Gly-Gly

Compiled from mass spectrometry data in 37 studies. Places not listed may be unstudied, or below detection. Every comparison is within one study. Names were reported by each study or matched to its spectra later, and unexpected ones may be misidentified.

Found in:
feces (Mus musculus) [5 studies]
liver (Mus musculus) [5 studies]
liver (Eleutheronema tetradactylum) [2 studies]
feces (Homo sapiens) [2 studies]
intestinal contents (Larimichthys crocea) [2 studies]
cultured cells (Bacteria) [1 study]
Malpighian tubules (Bombyx mori) [1 study]
whole larva (Bombyx mori) [1 study]
head (Drosophila melanogaster) [1 study]
epidermis (Epinephelus fuscoguttatus x Epinephelus lanceolatus) [1 study]
cecal contents (Gallus gallus) [1 study]
vagina (Homo sapiens) [1 study]
blood plasma (Homo sapiens) [1 study]
left atrial appendage (Homo sapiens) [1 study]
blood serum (Homo sapiens) [1 study]
cultured cells (Klebsiella pneumoniae) [1 study]
blood serum (Mus musculus) [1 study]
colon contents (Mus musculus) [1 study]
blood plasma (Mus musculus) [1 study]
NIH-3T3 cells (Mus musculus) [1 study]
longissimus dorsi muscle (Oryctolagus cuniculus) [1 study]
blood serum (Rattus norvegicus) [1 study]
hepatocytes (Rattus norvegicus) [1 study]

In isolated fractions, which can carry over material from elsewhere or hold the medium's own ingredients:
cell suspension culture, soluble fraction (Arabidopsis thaliana) [1 study]
cultured cells, culture medium (Enterococcus faecium) [1 study]
cultured cells, culture medium (Limosilactobacillus fermentum) [1 study]